# Thr-Lys

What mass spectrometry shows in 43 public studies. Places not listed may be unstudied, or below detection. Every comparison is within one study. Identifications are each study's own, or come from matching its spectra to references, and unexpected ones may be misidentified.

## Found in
feces (Homo sapiens): 7 studies
feces (Mus musculus): 7 studies
colon contents (Mus musculus): 3 studies
liver (Eleutheronema tetradactylum): 2 studies
intestinal contents (Acrossocheilus fasciatus): 1 study
whole body (Anopheles coluzzii with Plasmodium falciparum): 1 study
midgut (Bombyx mori): 1 study
liver (Bos grunniens): 1 study
jejunal contents (Bos taurus): 1 study
intestinal contents (Cyprinus carpio): 1 study
larva (Danio rerio): 1 study
intestine (Eleutheronema tetradactylum): 1 study
cecal contents (Gallus gallus): 1 study
cecum (Gallus gallus): 1 study
jejunal contents (Gallus gallus): 1 study
colorectal tumor (Homo sapiens): 1 study
stomach (Homo sapiens): 1 study
saliva (Homo sapiens): 1 study
liver (Mus musculus): 1 study
cecal contents (Mus musculus): 1 study
intestine (Mus musculus): 1 study
gut contents (Mus musculus): 1 study
intestinal contents (Mus musculus): 1 study
intestinal contents (Mus musculus with Escherichia coli): 1 study
gill (Penaeus vannamei): 1 study
intestine (Seriola dumerili): 1 study
oocytes (Sus scrofa): 1 study

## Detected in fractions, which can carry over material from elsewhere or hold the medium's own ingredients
culture medium (Enterobacter ludwigii): 1 study
cultured cells, culture medium (Streptomyces sp. HU2014): 1 study

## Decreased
Sphingomonas paucimobilis-conditioned vs uninoculated LB medium, in LB broth culture supernatant for Sphingomonas paucimobilis: 2.7-fold (n=3)